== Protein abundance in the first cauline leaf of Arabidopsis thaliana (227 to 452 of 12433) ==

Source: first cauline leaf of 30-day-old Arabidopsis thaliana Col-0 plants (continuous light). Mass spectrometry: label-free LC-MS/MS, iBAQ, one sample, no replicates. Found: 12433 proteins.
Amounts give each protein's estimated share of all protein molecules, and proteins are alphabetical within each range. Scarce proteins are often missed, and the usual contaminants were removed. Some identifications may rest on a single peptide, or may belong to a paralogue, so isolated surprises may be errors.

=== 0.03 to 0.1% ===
Symbol	Protein name
ACO3	Aconitate hydratase 3, mitochondrial
ACP4	Acyl carrier protein 4, chloroplastic
ADG2	Glucose-1-phosphate adenylyltransferase large subunit 1, chloroplastic
ADH2	Alcohol dehydrogenase class-3
AIR12	Auxin-induced in root cultures protein 12
ALDH2B4	Aldehyde dehydrogenase family 2 member B4, mitochondrial
AOR	NADPH-dependent alkenal/one oxidoreductase, chloroplastic
APE1	
APS1	ATP sulfurylase 1, chloroplastic
ARGAH2	Arginase 2, chloroplastic/mitochondrial
ASP1	Aspartate aminotransferase, mitochondrial
ASP5	Aspartate aminotransferase, chloroplastic
At1g14810	Semialdehyde dehydrogenase family protein
AT1G15140	
AT1G17100	
At1g18720	At1g18720/F6A14_17
At1g23190	Probable phosphoglucomutase, cytoplasmic 1
At1g33590	Leucine-rich repeat (LRR) family protein
At1g49750	At1g49750
At1g52510	(thale cress) hypothetical protein
At1g52740	Probable histone H2A variant 3
At1g56190	Phosphoglycerate kinase 2, chloroplastic
At1g57720	Probable elongation factor 1-gamma 2
At1g67280	Probable lactoylglutathione lyase, chloroplastic
At1g71500	Uncharacterized protein At1g71500
At2g10940	At2g10940/F15K19.1
At2g14610	Pathogenesis-related protein 1
At2g20420	Succinate--CoA ligase [ADP-forming] subunit beta, mitochondrial
At2g37660	Uncharacterized protein At2g37660, chloroplastic
At2g45180	At2g45180
At3g02730	Thioredoxin F1, chloroplastic
At3g08030	Uncharacterized protein At3g08030
At3g08740	Elongation factor P (EF-P) family protein
At3g11930	UspA domain-containing protein
At3g17020	AT3g17020/K14A17_14
At3g26460	Major latex protein-like
AT3G44100	
At3g47070	Uncharacterized protein At3g47070
At3g47520	Malate dehydrogenase, chloroplastic
At4g02530	Thylakoid lumenal 16.5 kDa protein, chloroplastic
At4g18440	Adenylosuccinate lyase
At4g30010	AT4g30010/F6G3_40
At5g02240	Uncharacterized protein At5g02240
At5g07030	Peptidase A1 domain-containing protein
At5g14910	AT5g14910/F2G14_30
At5g24490	30S ribosomal protein
AT5G44020	
At5g47030	ATP synthase subunit delta', mitochondrial
At5g58330	Malate dehydrogenase [NADP], chloroplastic
At5g66530	glucose-6-phosphate 1-epimerase
ATPC	ATP synthase subunit gamma, mitochondrial
AVP1	Pyrophosphate-energized vacuolar membrane proton pump 1
BCAT4	Methionine aminotransferase BCAT4
BG2	Glucan endo-1,3-beta-glucosidase, acidic isoform
BGLU44	Beta-glucosidase 44
BOU	Mitochondrial carnitine/acylcarnitine carrier-like protein
CBSX3	CBS domain-containing protein CBSX3, mitochondrial
CCH	Copper transport protein CCH
CDC48A	Cell division control protein 48 homolog A
CHLI2	Magnesium-chelatase subunit ChlI-2, chloroplastic
CHLP	Geranylgeranyl diphosphate reductase, chloroplastic
CLH1	Chlorophyllase-1
CLPP5	ATP-dependent Clp protease proteolytic subunit 5, chloroplastic
CP29B	RNA-binding protein CP29B, chloroplastic
CP33	RNA-binding protein CP33, chloroplastic
CPEFG	Elongation factor G, chloroplastic
CPN60	Chaperonin CPN60, mitochondrial
CPX1	Coproporphyrinogen-III oxidase 1, chloroplastic
CSD1	Superoxide dismutase [Cu-Zn] 1
CURT1B	Protein CURVATURE THYLAKOID 1B, chloroplastic
CYP38	Peptidyl-prolyl cis-trans isomerase CYP38, chloroplastic
CYP83A1	Cytochrome P450 83A1
CYSC1	Bifunctional L-3-cyanoalanine synthase/cysteine synthase C1, mitochondrial
DAP	LL-diaminopimelate aminotransferase, chloroplastic
DEGP1	Protease Do-like 1, chloroplastic
DGR2	Protein DUF642 L-GALACTONO-1,4-LACTONE-RESPONSIVE GENE 2
DHAR3	Glutathione S-transferase DHAR3, chloroplastic
DJ1A	Protein DJ-1 homolog A
E1 ALPHA	Pyruvate dehydrogenase E1 component subunit alpha-1, mitochondrial
EIF4A1	Eukaryotic initiation factor 4A-1
ENH1	
ENODL2	Early nodulin-like protein 2
FER1	Ferritin-1, chloroplastic
FER4	Ferritin-4, chloroplastic
FOLD2	Bifunctional protein FolD 2
FQR1	NAD(P)H dehydrogenase (quinone) FQR1
FTRC	Ferredoxin-thioredoxin reductase catalytic chain, chloroplastic
GAMMACA2	Gamma carbonic anhydrase 2, mitochondrial
GAPA2	Glyceraldehyde-3-phosphate dehydrogenase GAPA2, chloroplastic
GDPDL1	Glycerophosphodiester phosphodiesterase GDPDL1
GGP1	Gamma-glutamyl peptidase 1
GLN1-2	Glutamine synthetase cytosolic isozyme 1-2
GLN1-3	Glutamine synthetase cytosolic isozyme 1-3
GLX1	Lactoylglutathione lyase GLX1
GLYK	D-glycerate 3-kinase, chloroplastic
GLYR1	Glyoxylate/succinic semialdehyde reductase 1
GPX1	Phospholipid hydroperoxide glutathione peroxidase 1, chloroplastic
GSA2	Glutamate-1-semialdehyde 2,1-aminomutase 2, chloroplastic
GSTF10	Glutathione S-transferase F10
GSTF6	Glutathione S-transferase F6
GSTF8	Glutathione S-transferase F8, chloroplastic
GSTU19	Glutathione S-transferase U19
HCF136	Photosystem II stability/assembly factor HCF136, chloroplastic
HCF244	Protein HIGH CHLOROPHYLL FLUORESCENCE PHENOTYPE 244, chloroplastic
HEMC	Porphobilinogen deaminase, chloroplastic
HS1	Stress-response A/B barrel domain-containing protein HS1
HSP90-7	Endoplasmin homolog
IDH1	Isocitrate dehydrogenase [NAD] regulatory subunit 1, mitochondrial
IDH5	Isocitrate dehydrogenase [NAD] catalytic subunit 5, mitochondrial
IIL1	3-isopropylmalate dehydratase large subunit, chloroplastic
IMDH1	3-isopropylmalate dehydrogenase 1, chloroplastic
KAS1	3-oxoacyl-[acyl-carrier-protein] synthase I, chloroplastic
LAP1	Leucine aminopeptidase 1
LRX3	Leucine-rich repeat extensin-like protein 3
LTP1	Non-specific lipid-transfer protein 1
MDAR1	Monodehydroascorbate reductase 1, peroxisomal
MDAR5	Monodehydroascorbate reductase, chloroplastic/mitochondrial
METK3	S-adenosylmethionine synthase 3
METK4	S-adenosylmethionine synthase 4
MPA1	Puromycin-sensitive aminopeptidase
MPH1	Protein MAINTENANCE OF PSII UNDER HIGH LIGHT 1
MPPalpha1	Probable mitochondrial-processing peptidase subunit alpha-1, mitochondrial
MPPbeta	Probable mitochondrial-processing peptidase subunit beta, mitochondrial
MPT3	Mitochondrial phosphate carrier protein 3, mitochondrial
MTHFR1	Methylenetetrahydrofolate reductase (NADH) 1
NTRC	NADPH-dependent thioredoxin reductase 3
OEP161	Outer envelope pore protein 16-1, chloroplastic
P23-1	Co-chaperone protein p23-1
PAF1	Proteasome subunit alpha type-1-A
PATL1	Patellin-1
PDH2	Pyruvate dehydrogenase E1 component subunit beta-1, mitochondrial
PDIL1-1	Protein disulfide isomerase-like 1-1
PDX13	Pyridoxal 5'-phosphate synthase subunit PDX1.3
PED1	3-ketoacyl-CoA thiolase 2, peroxisomal
PER12	Peroxidase 12
PER34	Peroxidase 34
PETs	Polyprotein of EF-Ts, chloroplastic
PGIP2	Polygalacturonase inhibitor 2
PHS2	Alpha-glucan phosphorylase 2, cytosolic
PIP1-3	Aquaporin PIP1-3
PIP2-2	Aquaporin PIP2-2
PIP2-7	Aquaporin PIP2-7
PLAT1	PLAT domain-containing protein 1
PLDALPHA1	Phospholipase D alpha 1
PME3	Pectinesterase/pectinesterase inhibitor 3
PNSL5	Photosynthetic NDH subunit of lumenal location 5, chloroplastic
PPC2	Phosphoenolpyruvate carboxylase 2
PPL1	PsbP-like protein 1, chloroplastic
PREP1	Presequence protease 1, chloroplastic/mitochondrial
PRF1	Profilin-1
PSAG	Photosystem I reaction center subunit V, chloroplastic
PSB27-1	Photosystem II repair protein PSB27-H1, chloroplastic
PSB28	Photosystem II reaction center PSB28 protein, chloroplastic
PSBR	Photosystem II 10 kDa polypeptide, chloroplastic
PSRP2	Small ribosomal subunit protein cS22
RACK1A	Small ribosomal subunit protein RACK1z
RAN1	GTP-binding nuclear protein Ran-1
RBG7	Glycine-rich RNA-binding protein 7
RIDA	Reactive Intermediate Deaminase A, chloroplastic
RPL1	Large ribosomal subunit protein uL1c
RPL10C	Large ribosomal subunit protein uL16x
RPL11	Large ribosomal subunit protein uL11c
RPL12B	Large ribosomal subunit protein uL11y
RPL12C	Large ribosomal subunit protein bL12cx
RPL15	Large ribosomal subunit protein uL15c
RPL15A	Large ribosomal subunit protein eL15z
rpl16	Large ribosomal subunit protein uL16c
RPL18AB	Large ribosomal subunit protein eL20y
RPL21	Large ribosomal subunit protein bL21c
RPL21A	Large ribosomal subunit protein eL21z/eL21y
RPL23AB	Large ribosomal subunit protein uL23y
RPL26A	Large ribosomal subunit protein uL24z
RPL27B	Large ribosomal subunit protein eL27y
RPL31	Large ribosomal subunit protein bL31c
RPL32A	Large ribosomal subunit protein eL32z
RPL34C	Large ribosomal subunit protein eL34x
RPL37AC	Large ribosomal subunit protein eL43y
RPL3A	Large ribosomal subunit protein uL3c
RPL4	Large ribosomal subunit protein uL4c
RPL4D	Large ribosomal subunit protein uL4y
RPL5	Large ribosomal subunit protein uL5c
RPL6B	Large ribosomal subunit protein eL6y
RPL7AB	Large ribosomal subunit protein eL8y
RPL8A	Large ribosomal subunit protein uL2z
RPL9	Large ribosomal subunit protein bL9c
RPP0B	Large ribosomal subunit protein uL10y
RPP2A	Large ribosomal subunit protein P2z
RPP3B	Large ribosomal subunit protein P3y
rps11	Small ribosomal subunit protein uS11c
RPS11A	Small ribosomal subunit protein uS17z
RPS13B	Small ribosomal subunit protein uS15y
RPS15AA	Small ribosomal subunit protein uS8z/uS8w
RPS16A	Small ribosomal subunit protein uS9z
RPS17	Small ribosomal subunit protein uS17c
RPS23B	Small ribosomal subunit protein uS12y
RPS24B	Small ribosomal subunit protein eS24y
RPS27AB	Ubiquitin-ribosomal protein eS31y fusion protein
RPS28A	Small ribosomal subunit protein eS28z/eS28y
RPS2C	Small ribosomal subunit protein uS5x
rps3	Small ribosomal subunit protein uS3c
RPS3AB	Small ribosomal subunit protein eS1y
RPS3B	Small ribosomal subunit protein uS3y
RPS5A	Small ribosomal subunit protein uS7z
RPS7C	Small ribosomal subunit protein eS7x
rps8	Small ribosomal subunit protein uS8c
RPS9B	Small ribosomal subunit protein uS4z
SBP2	Selenium-binding protein 2
SBT1.4	Subtilisin-like protease SBT1.4
SBT3.13	Subtilisin-like protease SBT3.13
SDH	Sorbitol dehydrogenase
SHM4	Serine hydroxymethyltransferase 4
SIR	Assimilatory sulfite reductase (ferredoxin), chloroplastic
STR16	Thiosulfate sulfurtransferase 16, chloroplastic
STR4	Rhodanese-like domain-containing protein 4, chloroplastic
STR9	Rhodanese-like domain-containing protein 9, chloroplastic
THFS	Formate--tetrahydrofolate ligase
TIC55	Protein TIC 55, chloroplastic
TL17	Thylakoid lumenal 17.4 kDa protein, chloroplastic
TL29	Thylakoid lumenal 29 kDa protein, chloroplastic
TUBA3	
UBC10	Ubiquitin-conjugating enzyme E2 10
VSP1	Vegetative storage protein 1
VTE3	2-methyl-6-phytyl-1,4-hydroquinone methyltransferase, chloroplastic
XTH24	Xyloglucan endotransglucosylase/hydrolase protein 24
XTH4	Xyloglucan endotransglucosylase/hydrolase protein 4
XTH7	Probable xyloglucan endotransglucosylase/hydrolase protein 7